# Beinaglutide versus vehicle in obese mouse abdominal subcutaneous fat: metabolite changes (positive mode)

Mice made obese by 12 weeks of high-fat feeding were injected with beinaglutide or vehicle for 7 weeks while staying on the diet. Beinaglutide is a recombinant human GLP-1 receptor agonist that lowers appetite and body weight. Abdominal subcutaneous adipose tissue was surveyed by untargeted reverse-phase LC-MS in positive ion mode.

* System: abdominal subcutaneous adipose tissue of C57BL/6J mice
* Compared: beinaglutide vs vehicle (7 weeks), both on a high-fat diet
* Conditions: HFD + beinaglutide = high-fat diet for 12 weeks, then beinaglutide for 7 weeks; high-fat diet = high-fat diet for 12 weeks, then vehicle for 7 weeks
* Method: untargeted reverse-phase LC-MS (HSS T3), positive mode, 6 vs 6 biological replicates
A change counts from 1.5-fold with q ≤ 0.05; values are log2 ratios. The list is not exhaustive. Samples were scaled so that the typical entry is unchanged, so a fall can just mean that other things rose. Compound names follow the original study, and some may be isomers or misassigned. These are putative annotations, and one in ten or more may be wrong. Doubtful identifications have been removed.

Of 129 compounds compared, 1 was higher and 2 lower in “HFD + beinaglutide” than in “high-fat diet”.

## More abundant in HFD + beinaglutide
compound	log2_fold_change
5'-Methylthioadenosine	+2.0

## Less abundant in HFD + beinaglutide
molecule	log2_fold_change
AMP	-1.3
Uridine	-0.8

Among the metabolites that differ, 5'-methylthioadenosine, a by-product of polyamine synthesis, is higher with treatment, while AMP and uridine are lower. Because treated mice gain less weight and have smaller adipocytes, such differences may reflect tissue composition rather than a direct drug action.